# Metabolites of control MDA-MB-231 human triple-negative breast cancer cells (HILIC, positive ion mode)

These are negative-control (non-targeting) MDA-MB-231 human triple-negative breast cancer cells from a study of ARID1A loss, which disrupts the SWI/SNF chromatin-remodelling complex. The study links that loss to increased arginine-to-ornithine and polyamine metabolism. Cells were cultured for 48 hours, then extracted with cold methanol/acetonitrile/water and profiled by untargeted LC-MS on a HILIC column in positive ion mode.

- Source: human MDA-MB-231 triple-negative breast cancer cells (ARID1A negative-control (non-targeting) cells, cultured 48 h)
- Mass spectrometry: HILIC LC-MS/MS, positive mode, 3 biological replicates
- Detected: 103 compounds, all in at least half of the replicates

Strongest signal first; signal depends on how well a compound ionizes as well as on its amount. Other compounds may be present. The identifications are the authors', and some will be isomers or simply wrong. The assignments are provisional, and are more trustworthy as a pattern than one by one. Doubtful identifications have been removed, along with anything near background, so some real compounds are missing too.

Glycerophosphocholine; Phosphocholine; SM 34:1;O2; PC 16:0_18:1; Creatine; PC 18:0_18:2; LPC 18:0; PC O-18:1_20:4; PC O-16:0/18:1; Hypoxanthine; PC 18:0_20:4; PC 34:2.
PC 16:0_18:2; Choline; PC 16:1_16:1; LPC O-16:0; PC O-16:0/20:4; Glutathione disulfide; PC 18:0_22:6; PC 16:0_16:0; LPC O-18:0; CAR 4:0; Nicotinamide; Creatinine.
PE 18:0_18:2; Leucine; LPC O-18:1; CAR 2:0; Carnitine; PC 14:0_16:0; PC 16:0_20:4; SM 18:1;O2/24:1; PE P-36:4; PC 16:0_22:6; PS 18:0_18:1; Arginine.
PE O-18:1_20:4; PS 18:1_18:1; LPC 20:4; Phenylalanine; Inosine; Valine; CAR 5:0; LPC P-16:0; Proline; LPC 16:1; SM 18:1;O2/18:1; SPB 18:0;O2.
PS 16:0_18:1; Adenosine; PS 18:0_22:6; NAD+; Adenine; ATP; HexCer 18:1;O2/16:0; Methionine; CAR 3:0; LPC 14:0; ADP; LPC 18:2.
DG 18:1_18:1; LPE 18:1; S-Adenosylmethionine; UDP; Cer 18:1;O2/16:0; Guanine; LPI 18:0; LPC 22:6; 1-Methylnicotinamide; Threonine; CAR 16:0; UTP.
Desmosterol; CDP; Aspartic acid; Hypotaurine; CAR 18:0; LPS 18:0; CMP; CAR 4:0;OH; UMP; LPI 20:4; Uridine; Histidine.
N6,N6,N6-Trimethyllysine; Lysine; Cysteine-glutathione disulfide; LPS 18:1; Asparagine; Tyrosine; CAR 6:0; Argininosuccinic acid; Cytidine; NADP+; Glycerol 3-phosphate; LPI 18:1.
Guanosine; ADMA; Phosphate; Ornithine; Thiamine pyrophosphate; GMP; Glucose 1-phosphate: detected in 2 of 3.

Choline metabolism dominates the top of the list. It includes glycerophosphocholine, phosphocholine, free choline and many phosphatidylcholine and sphingomyelin species, consistent with membrane phospholipid turnover. Creatine, hypoxanthine, acylcarnitines and glutathione disulfide are also prominent. Arginine is detected, and ornithine and argininosuccinate appear lower in the list.